Title: SM 33:2;O2

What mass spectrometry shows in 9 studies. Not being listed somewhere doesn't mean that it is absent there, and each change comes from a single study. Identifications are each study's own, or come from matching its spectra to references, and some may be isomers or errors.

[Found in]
blood plasma (Homo sapiens)	6 studies
wing (Bombyx mori)	1 study
blood serum (Homo sapiens)	1 study
Ramos cells (Homo sapiens)	1 study